Small molecules in the colon of untreated mice, negative-ion LC-MS

Whole colon tissue was taken from untreated control mice in a study of dextran sulfate sodium (DSS) colitis and its treatment with germacrone, a plant sesquiterpene. Metabolites were extracted in methanol–water and profiled by untargeted reversed-phase LC-MS in negative ion mode. Because the colon holds gut contents, the profile includes compounds made or modified by gut bacteria as well as those from the host and the diet.

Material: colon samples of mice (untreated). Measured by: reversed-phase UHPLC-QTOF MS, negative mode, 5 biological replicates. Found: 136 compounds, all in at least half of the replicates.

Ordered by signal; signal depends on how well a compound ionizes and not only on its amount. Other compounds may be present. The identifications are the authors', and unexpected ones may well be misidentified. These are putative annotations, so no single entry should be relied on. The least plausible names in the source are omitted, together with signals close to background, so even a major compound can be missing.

- Arachidonic acid
- Docosahexaenoic acid
- Chenodeoxycholic acid
- 12-Ketochenodeoxycholic acid
- Deoxycholic acid
- Xanthine
- LPC 16:0
- 7-Ketolithocholic acid
- EPA
- Hypoxanthine
- Docosapentaenoic acid
- LPE 16:0
- Deoxyinosine
- Phenylalanine
- Glutamic acid
- Tyrosine
- Tryptophan
- Indole-3-carboxaldehyde
- N-Acetylneuraminic acid
- LPE 18:0
- 15-HETE
- Pantothenic acid
- 3-Hydroxy-12-oxocholanoic acid
- LPC 18:1
- LPE 18:1
- 5-Hydroxyindoleacetic acid
- Uracil
- Citrulline
- Uric acid
- Glu-Leu
- Riboflavin
- Azelaic acid
- 5-HETE
- Deoxyuridine
- gamma-Glu-Leu
- Aspartic acid
- Glu-Phe
- N-Acetylglutamic acid
- 3-(3-Hydroxyphenyl)propanoic acid
- N-Acetylmethionine
- 4-Pyridoxic acid
- 11,12-DiHETrE
- Malic acid
- Methionine
- Glucose
- 2-Hydroxy-3-methylpentanoic acid
- Pseudouridine
- Methylmalonic acid
- PE 34:3
- LPE 18:2
- Ile-Asp
- Kynurenic acid
- 5-Aminopentanoic acid
- N-Acetylleucine
- Leu-Glu
- Indole-3-pyruvic acid
- N-Oleoylglycine
- Hydroxyphenyllactic acid
- Phenylpyruvic acid
- Serine
- Threonine
- Leu-Leu
- Glu-Val
- Daidzein
- Gly-Leu
- Leu-Val
- LPC 22:6
- Thr-Asp
- LPC 20:4
- Succinic acid
- 4-Hydroxyphenylpyruvic acid
- Phenol sulfate
- Ile-Val
- Genistein
- N-Acetylphenylalanine
- Val-Glu
- Val-Ile
- Gly-Phe
- Glu-Glu
- Gluconic acid
- Ala-Gly
- 4-Hydroxyphenylacetic acid
- Phe-Ile
- Ile-Ile
- Indole-3-acetic acid
- Thr-Val
- N-Glycolylneuraminic acid
- Methionine sulfoxide
- Thr-Pro
- 3-Hydroxymyristic acid
- Xanthosine
- Phe-Leu
- 3-Methylglutaric acid
- Ile-Leu
- Orotic acid
- Ile-Phe
- Xanthurenic acid
- Ile-Pro
- Thr-Ile
- 3-Hydroxyisovaleric acid
- Lactic acid
- Hexuronic acid
- N-Acetyltyrosine
- Gly-Tyr
- Leu-Ile
- N-Acetylaspartic acid
- Ser-Thr
- Cer 36:1;O2
- Uridine
- Urocanic acid
- Ser-Leu
- Isocitric acid
- Asp-Ile
- LPC 20:3
- 5-Hydroxytryptophan
- Arginine
- 2-Hydroxyglutaric acid
- Indole-3-carboxylic acid
- Guanosine
- Val-Asp
- Leu-Tyr
- 3-(3-Hydroxyphenyl)propionic acid sulfate
- Ile-Trp
- Adenine
- Citric acid
- Ophthalmic acid
- Phenylpropionylglycine
- Leu-Gln
- Asp-Phe
- N-Acetyltryptophan
- Glycitein
- Leu-Ala
- N-Lactoylleucine
- Indolelactic acid
- Gly-Pro
- Phenylacetylglycine

Long-chain polyunsaturated fatty acids such as arachidonic and docosahexaenoic acid lead the list, together with bile acids, some of them secondary forms like deoxycholic acid that gut bacteria produce. Purine breakdown products (xanthine, hypoxanthine) and many short peptides also appear. Soy isoflavones such as daidzein and genistein most likely come from the chow.